== Cys-Phe ==

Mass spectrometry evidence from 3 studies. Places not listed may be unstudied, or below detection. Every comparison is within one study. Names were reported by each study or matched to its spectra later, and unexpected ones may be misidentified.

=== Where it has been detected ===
jejunum (Bos grunniens); 1 study
jejunum (Bos grunniens with Escherichia coli); 1 study
jejunum (Bos grunniens with Escherichia coli with Pediococcus pentosaceus); 1 study
feces (Mus musculus); 1 study
colonic contents (Ovis aries); 1 study